# 10-HDoHE

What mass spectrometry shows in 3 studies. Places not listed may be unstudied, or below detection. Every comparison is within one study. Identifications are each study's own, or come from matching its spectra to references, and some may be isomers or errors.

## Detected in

- colon (Mus musculus) — 1 study
- blood plasma (Mus musculus) — 1 study
- bronchoalveolar lavage fluid (Mus musculus) — 1 study
- bronchoalveolar lavage fluid (Mus musculus with Influenza A virus) — 1 study

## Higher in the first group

- influenza X31 infection (day 7) vs mock [bronchoalveolar lavage fluid of C57BL/6 mice]: 3.2-fold (n=10)
- influenza PR8 infection, 200 PFU (day 7) vs mock [bronchoalveolar lavage fluid of C57BL/6 mice]: 2.8-fold (n=10)
- influenza PR8 infection (6 days) vs mock (PBS, 19 days) [bronchoalveolar lavage fluid of C57BL/6 mice]: 12-fold (n=4)
- influenza PR8 infection (9 days) vs mock (PBS, 19 days) [bronchoalveolar lavage fluid of C57BL/6 mice]: 12-fold (n=4)
- influenza PR8 infection (11 days) vs mock (PBS, 19 days) [bronchoalveolar lavage fluid of C57BL/6 mice]: 8.5-fold (n=4)
- influenza PR8 infection (13 days) vs mock (PBS, 19 days) [bronchoalveolar lavage fluid of C57BL/6 mice]: 4.6-fold (n=3)
- influenza PR8 infection (day 6) vs PBS mock [bronchoalveolar lavage fluid of C57BL/6 mice]: 6.8-fold (n=5)
- influenza PR8 infection (day 9) vs PBS mock [bronchoalveolar lavage fluid of C57BL/6 mice]: 14-fold (n=5)
- influenza PR8 infection (day 11) vs PBS mock (day 11) [bronchoalveolar lavage fluid of C57BL/6 mice]: 4.7-fold (n=5)
- influenza X31 day 5 vs mock (PBS, day 13) [bronchoalveolar lavage fluid of C57BL/6 mice]: 6.4-fold (n=4)
- influenza X31 day 7 vs mock (PBS, day 13) [bronchoalveolar lavage fluid of C57BL/6 mice]: 10-fold (n=4)
- influenza X31 day 10 vs mock (PBS, day 13) [bronchoalveolar lavage fluid of C57BL/6 mice]: 5.9-fold (n=4)
- influenza X31 day 13 vs mock (PBS), both at day 13 [bronchoalveolar lavage fluid of C57BL/6 mice]: 6.8-fold (n=4); this study has 3 more such comparisons